# Metabolites detected in strawberry (Fragaria × ananassa) roots by positive-mode reverse-phase LC-MS

Roots of strawberry seedlings of the cultivars 'Benihoppe' and 'Kaorino', grown in a greenhouse under normal watering or mild or severe drought, were extracted in cold 80% methanol. The extracts were analysed by reverse-phase UHPLC coupled to an Orbitrap mass spectrometer in positive ionization mode, and compounds were named by matching spectra to public and in-house strawberry libraries. The page lists compounds named across cultivars and watering regimes, without amounts.

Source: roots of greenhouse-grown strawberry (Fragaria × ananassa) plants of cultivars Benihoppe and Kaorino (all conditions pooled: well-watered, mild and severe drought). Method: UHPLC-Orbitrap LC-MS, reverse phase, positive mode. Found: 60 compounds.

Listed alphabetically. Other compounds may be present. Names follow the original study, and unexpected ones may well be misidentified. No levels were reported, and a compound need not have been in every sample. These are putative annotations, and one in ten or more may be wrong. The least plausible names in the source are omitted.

- 3,3',4',5,7-Pentahydroxyflavan-(4->8)-3,4',5,7-tetrahydroxyflavan
- 4-Hydroxyproline
- 5'-Methylthioadenosine
- Adenosine or Vidarabine
- Ascorbic acid
- Asparagine
- Aspartic acid
- Choline
- Cyclo(Gly-Pro)
- Cytosine
- Dehydroascorbic acid
- Deoxyadenosine
- DG 16:0_18:3
- DG 18:1_18:3
- Ellagic acid
- Epicatechin
- Fructose
- GABA
- Glucose 1-phosphate
- Glutamine
- Glycerophosphocholine
- Guanine
- Histidine
- Hypoxanthine
- Isoleucine
- Isoquercitrin
- Jasmonic acid
- LPC 18:1
- LPC 18:3
- LPE 16:0
- LPE 18:3
- Lysine
- Methionine
- Methionine sulfoxide
- MG 18:1
- MG 18:2
- Naringenin
- Nicotinamide
- Nicotinic acid
- PC 18:3_18:3
- Phosphocholine
- Phytosphingosine
- Pipecolic acid
- Pro-Ile
- Procyanidin B2
- Proline
- Pyridoxine
- Pyroglutamic acid
- Quercetin
- Quercetin 3-O-glucuronide
- Quinic acid
- Serine
- Stigmasterol
- Sucrose
- Threonine
- Trigonelline
- Tryptophan
- Uracil
- Val-Pro
- Valine

Positive mode mainly captures nitrogen-containing compounds here: most protein amino acids, the osmolyte-related proline, GABA, pipecolic acid and trigonelline, plus nucleobases and nucleosides. Flavonoids such as epicatechin, procyanidin B2, naringenin and quercetin glycosides, together with ellagic acid, reflect the phenolic-rich chemistry of strawberry. Jasmonic acid, phosphatidylcholine and lysophosphatidylcholines, and the choline head-group metabolites glycerophosphocholine and phosphocholine, are also annotated.